Nicotianoside V

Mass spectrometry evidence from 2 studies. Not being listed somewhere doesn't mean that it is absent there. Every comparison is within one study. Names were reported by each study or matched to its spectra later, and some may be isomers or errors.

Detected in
  shoot (Nicotiana attenuata)  1 study
  leaf (Nicotiana attenuata)  1 study
  shoot (Nicotiana tabacum)  1 study

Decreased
  GGPPS silencing vs wild type — leaves of 42-day-old elongated Nicotiana attenuata plants — 6.6× (n=5)
  UGT91T1 silencing vs wild type — leaves of 42-day-old elongated Nicotiana attenuata plants — 310× (n=5)